**delta-Guanidinovaleric acid**

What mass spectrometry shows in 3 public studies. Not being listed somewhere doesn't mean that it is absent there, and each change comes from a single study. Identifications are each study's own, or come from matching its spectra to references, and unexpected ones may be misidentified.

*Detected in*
- urine (Homo sapiens); 1 study
- blood serum (Mus musculus); 1 study
- colonic contents (Mus musculus); 1 study